# Inositol trisphosphate

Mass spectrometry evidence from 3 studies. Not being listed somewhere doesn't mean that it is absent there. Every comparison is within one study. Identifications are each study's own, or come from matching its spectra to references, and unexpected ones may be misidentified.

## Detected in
- seed (Medicago truncatula): 1 study
- MSIE cells (Mus musculus): 1 study
- cecal contents (Mus musculus): 1 study

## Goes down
- 2 mM butyrate (2 days) vs untreated — immortalized mouse small intestinal epithelial (MSIE) cells — 4.9-fold (n=4)